PI 18:0_22:4

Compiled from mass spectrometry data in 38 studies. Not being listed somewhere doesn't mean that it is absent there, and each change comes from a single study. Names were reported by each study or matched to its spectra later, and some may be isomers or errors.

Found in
- liver (Mus musculus); 3 studies
- blood plasma (Homo sapiens); 2 studies
- heart (Mus musculus); 2 studies
- CHO-K1 cells (Cricetulus griseus); 1 study
- blood serum (Homo sapiens); 1 study
- colorectal tumor (Homo sapiens); 1 study
- breast cancer xenograft (Homo sapiens with Mus musculus); 1 study
- breast cancer xenograft (Homo sapiens with Mus musculus with Gallus gallus); 1 study
- LIM1215 cells (Homo sapiens); 1 study
- NCI-H460 cells (Homo sapiens); 1 study
- HEC-1-B cells (Homo sapiens); 1 study
- saliva (Homo sapiens); 1 study
- HepG2 cells (Homo sapiens); 1 study
- OVCAR-8 cells (Homo sapiens); 1 study
- 786-O cells (Homo sapiens); 1 study
- breast cancer cell lines (Homo sapiens); 1 study
- gastrocnemius muscle (Mus musculus); 1 study
- striatum (Mus musculus); 1 study
- cancer-associated adipocytes (Mus musculus); 1 study
- BV-2 cells (Mus musculus); 1 study
- skin wound (Mus musculus); 1 study
- spleen B cells (Mus musculus); 1 study
- skin (Mus musculus); 1 study
- inguinal white adipose tissue (Mus musculus); 1 study
- tear fluid (Mus musculus); 1 study
- colon (Mus musculus); 1 study
- hepatocytes (Mus musculus); 1 study
- blood serum (Mus musculus); 1 study
- kidney (Mus musculus); 1 study
- bone marrow-derived megakaryocytes (Mus musculus); 1 study
- megakaryocytes (Mus musculus); 1 study
- cerebral cortex (Mus musculus); 1 study
- skeletal muscle satellite cells (Ovis aries); 1 study
- liver (Sus scrofa); 1 study
- blubber (Tursiops truncatus); 1 study

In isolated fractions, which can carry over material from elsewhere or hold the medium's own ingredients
- brain, synaptic junctions (Mus musculus); 1 study

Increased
- chick CAM engraftment vs ex vivo slice culture, day 9 [human primary triple-negative breast cancer patient-derived xenograft tumour tissue]: 1.6-fold (n=3)
- ischemia-reperfusion injury (45 days) vs uninjured, young mice [kidneys of male C57BL/6J mice]: 1.8-fold (n=3)
- ischemia-reperfusion injury (45 days) vs uninjured, aged mice [kidneys of male C57BL/6J mice]: 2.7-fold (n=3)
- aged (12 months) vs young (8 weeks), both after ischemia-reperfusion injury [kidneys of male C57BL/6J mice]: 1.5-fold (n=3)

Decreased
- day 9 vs day 2 of ex vivo slice culture [human primary triple-negative breast cancer patient-derived xenograft tumour tissue]: 2.8-fold (n=3)
- A769662 plus erastin vs erastin alone (8 h) [SV40 large T-immortalized mouse embryonic fibroblasts]: 1.6-fold (n=3)